== SQDG 16:0_18:3 ==

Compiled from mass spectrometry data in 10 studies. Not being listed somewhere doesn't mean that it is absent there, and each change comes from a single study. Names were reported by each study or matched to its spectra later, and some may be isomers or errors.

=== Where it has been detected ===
- shoot (Arabidopsis thaliana) — 2 studies
- leaf (Arabidopsis thaliana) — 1 study
- leaf (Arabidopsis thaliana with Pseudomonas syringae) — 1 study
- leaf (Camellia sinensis) — 1 study
- shoot (Secale cereale) — 1 study
- seed (Sorghum bicolor) — 1 study
- leaf (Vitis vinifera) — 1 study
- berry (Vitis vinifera) — 1 study
- leaf (Zea mays) — 1 study
- cultured cells (microbial community) — 1 study

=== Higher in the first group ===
- shoots of 14-day-old Arabidopsis thaliana seedlings grown in vitro | tunicamycin (100 ng/ml) vs DMSO, ire1a ire1b double mutant | 2x (n=6)

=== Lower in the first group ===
- leaves of field-grown Vitis vinifera 'Malvasia Fina' vines | esca scorched leaves vs healthy vines | 1.6x (n=6)
- leaves of field-grown Vitis vinifera 'Malvasia Fina' vines | esca scorched vs chlorotic leaves | 1.5x (n=6)
- developing grains of Sorghum bicolor 32 days after flowering | glutinous cultivar GJH1 vs non-glutinous cultivar BTx623 | 11x (n=3)
- shoots of 14-day-old Arabidopsis thaliana seedlings grown in vitro | 100 ng/ml tunicamycin vs 0.01% DMSO mock, ire1a ire1b double mutant | 2x (n=6)
- shoots of 14-day-old Arabidopsis thaliana seedlings grown in vitro | ire1a ire1b double mutant vs wild type, both on 100 ng/ml tunicamycin | 1.9x (n=6)